Effect of overnight oligomycin on metabolites of BCR-deficient human Ramos lymphoma cells

These Ramos Burkitt lymphoma cells lack the B-cell antigen receptor, because the immunoglobulin heavy and light chains, Igα and Igβ were deleted by CRISPR/Cas9. They were cultured overnight with or without 1 µM oligomycin, an inhibitor of mitochondrial ATP synthase that forces reliance on glycolysis. Cells were then washed, snap-frozen and profiled by untargeted LC-MS/MS.

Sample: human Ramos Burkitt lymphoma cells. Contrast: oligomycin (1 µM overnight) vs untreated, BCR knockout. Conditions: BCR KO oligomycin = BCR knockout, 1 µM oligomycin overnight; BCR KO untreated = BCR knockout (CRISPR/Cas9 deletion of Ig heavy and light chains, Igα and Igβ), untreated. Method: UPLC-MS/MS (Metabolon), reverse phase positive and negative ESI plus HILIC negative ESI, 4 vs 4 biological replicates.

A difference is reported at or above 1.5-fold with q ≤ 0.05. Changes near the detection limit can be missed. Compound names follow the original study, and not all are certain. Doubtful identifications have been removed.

Of 445 compounds compared, 14 were higher and 24 lower in “BCR KO oligomycin” than in “BCR KO untreated”.

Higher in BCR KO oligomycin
- Phosphoethanolamine: 7×, 4/4 agree
- Pyruvic acid: 6.2×, 4/4 agree
- Nicotinamide riboside: 3.7×, 4/4 agree
- Sedoheptulose 7-phosphate: 3×, 4/4 agree
- gamma-Glu-Gln: 2.9×, 4/4 agree
- Cer 18:1;O2/18:0: 2.6×, 4/4 agree
- EPA: 2.6×, 4/4 agree
- Cer 40:2;O2: 2.5×, 4/4 agree
- gamma-Glu-Val: 2.4×, 4/4 agree
- DG 18:0_20:4: 2.3×, 4/4 agree
- Cer 18:2;O2/18:0: 2.1×, 4/4 agree
- 2-Hydroxyadipic acid: 1.9×, 4/4 agree
- PC P-16:0/20:4: 1.9×, 4/4 agree
- Lanthionine: 1.7×, 4/4 agree

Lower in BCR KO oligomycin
- Dihydroorotic acid: 6.5×, 4/4 agree
- Carbamoylaspartic acid: 5.4×, 4/4 agree
- 2-Methylcitric acid or Homocitric acid: 5.2×, 4/4 agree
- CAR 3:0: 4.1×, 4/4 agree
- Ethylmalonic acid: 3.9×, 4/4 agree
- CAR 4:0: 3.9×, 4/4 agree
- Cytidine: 2.8×, 4/4 agree
- UDP-galactose: 2.3×, 4/4 agree
- Aconitic acid: 2.2×, 4/4 agree
- Homocysteine: 2.2×, 4/4 agree
- N-Acetylputrescine: 2.1×, 4/4 agree
- Citric acid: 2×, 4/4 agree
- PI 18:1_18:1: 1.9×, 4/4 agree
- UDP-N-acetylglucosamine or UDP-N-acetylgalactosamine: 1.8×, 4/4 agree
- UMP: 1.8×, 4/4 agree
- Glycerophosphoglycerol: 1.8×, 4/4 agree
- N-Acetylalanine: 1.8×, 4/4 agree
- Uridine: 1.7×, 4/4 agree
- UDP-glucuronic acid: 1.7×, 4/4 agree
- CMP: 1.6×, 4/4 agree
- dTMP: 1.6×, 4/4 agree
- N-Formylmethionine: 1.6×, 4/4 agree
- S-(1,2-Dicarboxyethyl)glutathione: 1.5×, 4/4 agree
- N-Acetylthreonine: 1.5×, 4/4 agree

Intermediates of pyrimidine synthesis fall: dihydroorotate and carbamoylaspartate, along with UMP, CMP, dTMP, uridine and cytidine. This fits the dependence of that pathway on the respiratory chain. Pyruvate, sedoheptulose 7-phosphate and phosphoethanolamine rise, while the TCA cycle intermediates citrate and aconitate and the short-chain acylcarnitines CAR 3:0 and CAR 4:0 are lower.